## Nicotianoside IXc

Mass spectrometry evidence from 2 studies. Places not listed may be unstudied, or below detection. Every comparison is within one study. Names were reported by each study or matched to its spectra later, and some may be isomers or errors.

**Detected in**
* leaf (Nicotiana attenuata): 1 study
* shoot (Nicotiana tabacum): 1 study

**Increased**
* leaves of 42-day-old elongated Nicotiana attenuata plants; UGT91T1 silencing vs wild type: 83-fold (n=5)